# Lipids detected in negative ion mode in colon contents of uninfected C57BL/6 mice

Colon contents were collected from uninfected male C57BL/6 mice and their lipids were extracted and profiled by reverse-phase LC-MS/MS in negative ion mode. Colon contents are a mixture of food residue, gut bacteria, mucus and material shed by the host, so the lipids come from all of these sources.

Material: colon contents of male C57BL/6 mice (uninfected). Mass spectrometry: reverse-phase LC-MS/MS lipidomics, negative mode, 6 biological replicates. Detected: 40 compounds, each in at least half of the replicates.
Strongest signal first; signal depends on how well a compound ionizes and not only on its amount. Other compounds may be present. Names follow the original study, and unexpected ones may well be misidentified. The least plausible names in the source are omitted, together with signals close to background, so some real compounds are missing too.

{"rank": 1, "molecule": "LPE 16:0", "detected in": "6/6"}
{"rank": 2, "molecule": "PE 16:0_18:1", "detected in": "6/6"}
{"rank": 3, "molecule": "LPC 16:0", "detected in": "6/6"}
{"rank": 4, "molecule": "PE 16:0_16:0", "detected in": "6/6"}
{"rank": 5, "molecule": "PE P-18:1_20:4", "detected in": "6/6"}
{"rank": 6, "molecule": "LPE 18:0", "detected in": "6/6"}
{"rank": 7, "molecule": "SM 18:1;O2/16:0", "detected in": "6/6"}
{"rank": 8, "molecule": "LPC 18:0", "detected in": "6/6"}
{"rank": 9, "molecule": "LPE 18:1", "detected in": "6/6"}
{"rank": 10, "molecule": "Cer 18:1;O2/16:0", "detected in": "6/6"}
{"rank": 11, "molecule": "PC 16:0_18:1", "detected in": "6/6"}
{"rank": 12, "molecule": "PC 16:0_16:0", "detected in": "6/6"}
{"rank": 13, "molecule": "PE P-16:0_18:1", "detected in": "6/6"}
{"rank": 14, "molecule": "LPE 18:2", "detected in": "6/6"}
{"rank": 15, "molecule": "LPC 18:2", "detected in": "6/6"}
{"rank": 16, "molecule": "PC 18:1_18:2", "detected in": "6/6"}
{"rank": 17, "molecule": "PC 16:0_18:2", "detected in": "6/6"}
{"rank": 18, "molecule": "PC 18:0_18:2", "detected in": "6/6"}
{"rank": 19, "molecule": "Cer 18:1;O2/24:0", "detected in": "6/6"}
{"rank": 20, "molecule": "LPC 18:1", "detected in": "6/6"}
{"rank": 21, "molecule": "PE 18:1_18:2", "detected in": "6/6"}
{"rank": 22, "molecule": "PI 16:0_18:2", "detected in": "6/6"}
{"rank": 23, "molecule": "PE P-18:0_18:1", "detected in": "6/6"}
{"rank": 24, "molecule": "PE P-18:0_20:4", "detected in": "6/6"}
{"rank": 25, "molecule": "PE 16:0_18:0", "detected in": "6/6"}
{"rank": 26, "molecule": "PC 18:2_18:2", "detected in": "6/6"}
{"rank": 27, "molecule": "Cer 18:1;O2/18:0", "detected in": "6/6"}
{"rank": 28, "molecule": "PC 18:0_18:1", "detected in": "6/6"}
{"rank": 29, "molecule": "SM 42:2;O2", "detected in": "6/6"}
{"rank": 30, "molecule": "Cer 18:1;O2/22:0", "detected in": "6/6"}
{"rank": 31, "molecule": "Cer 18:1;O2/20:0", "detected in": "6/6"}
{"rank": 32, "molecule": "Cer 18:1;O2/24:1", "detected in": "6/6"}
{"rank": 33, "molecule": "PS 18:0_18:1", "detected in": "6/6"}
{"rank": 34, "molecule": "SM 40:1;O2", "detected in": "6/6"}
{"rank": 35, "molecule": "PA 16:0_18:1", "detected in": "5/6"}
{"rank": 36, "molecule": "SM 42:1;O2", "detected in": "6/6"}
{"rank": 37, "molecule": "PE P-40:4", "detected in": "6/6"}
{"rank": 38, "molecule": "PI 16:0_20:4", "detected in": "6/6"}
{"rank": 39, "molecule": "LPC 16:1", "detected in": "6/6"}
{"rank": 40, "molecule": "PI 16:0_18:0", "detected in": "4/6"}

LPE 16:0 leads the list, with diacyl and plasmalogen PE species and LPCs also prominent. Ceramides and sphingomyelins are present at lower levels.